Title: Effect of prior cold acclimation on leaf hormones of Polygonatum kingianum during freezing at -6 °C

Cold acclimation is a period at low but non-freezing temperature that raises a plant's freezing tolerance. In this experiment, Polygonatum kingianum seedlings were either acclimated at 4 °C in the dark for 3 days or left untreated, and then both sets were frozen at -6 °C for 3 hours. Leaves were sampled while still frozen.

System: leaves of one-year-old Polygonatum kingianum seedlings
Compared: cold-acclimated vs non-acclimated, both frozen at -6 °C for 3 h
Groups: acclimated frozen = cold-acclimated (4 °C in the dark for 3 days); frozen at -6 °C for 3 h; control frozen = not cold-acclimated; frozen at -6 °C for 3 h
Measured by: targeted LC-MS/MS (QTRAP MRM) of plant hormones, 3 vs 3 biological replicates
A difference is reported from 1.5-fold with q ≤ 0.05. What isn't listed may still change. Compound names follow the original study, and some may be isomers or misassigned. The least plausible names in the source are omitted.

Of 36 compounds compared, none was higher and 5 lower in “acclimated frozen” than in “control frozen”.

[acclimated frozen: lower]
compound,factor,consistent_replicates
Isopentenyladenosine,45-fold,3/3
OPDA,26-fold,3/3
2-Methylthio-cis-zeatin riboside,6.5-fold,3/3
Gibberellin A4,4.4-fold,3/3
Gibberellin A7,2-fold,3/3

Every compound that differs is lower in acclimated plants, led by isopentenyladenosine and OPDA. For these compounds the acclimated frozen leaves resemble unfrozen leaves, so the difference reflects a freezing-induced rise that occurs only in non-acclimated plants.